**Gln-Pro**

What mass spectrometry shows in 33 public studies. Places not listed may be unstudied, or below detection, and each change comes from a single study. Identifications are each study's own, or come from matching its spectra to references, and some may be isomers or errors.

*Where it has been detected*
- feces (Homo sapiens)	5 studies
- colon contents (Mus musculus)	3 studies
- feces (Mus musculus)	3 studies
- cecal contents (Mus musculus)	2 studies
- whole plant (Arabidopsis thaliana)	1 study
- midgut (Bombyx mori)	1 study
- feces (Bos taurus)	1 study
- antler tip mesenchyme (Cervus nippon)	1 study
- hindgut (Cyprinus carpio)	1 study
- hindgut (Cyprinus carpio with Aeromonas hydrophila)	1 study
- gut (Eisenia fetida)	1 study
- liver (Eleutheronema tetradactylum)	1 study
- cecal contents (Gallus gallus)	1 study
- jejunal contents (Gallus gallus)	1 study
- root (Glycine max)	1 study
- seed (Glycine max)	1 study
- stem (Glycine max)	1 study
- saliva (Homo sapiens)	1 study
- intestinal contents (Micropterus salmoides)	1 study
- cecal contents (Mus musculus with Clostridioides difficile)	1 study
- liver (Mus musculus)	1 study
- intestinal contents (Mus musculus)	1 study
- colonic contents (Mus musculus)	1 study
- rumen fluid (Ovis aries)	1 study

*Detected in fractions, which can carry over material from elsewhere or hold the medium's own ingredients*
- cultured cells, culture medium (Akkermansia muciniphila)	1 study
- cultured cells, culture medium (Enterococcus faecium)	1 study
- cultured cells, extracellular vesicles (Shewanella oneidensis)	1 study

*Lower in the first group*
- high-protein low-oil substitution line vs Suinong14 [roots of Glycine max plants at 85 days]: 2.3-fold (n=6)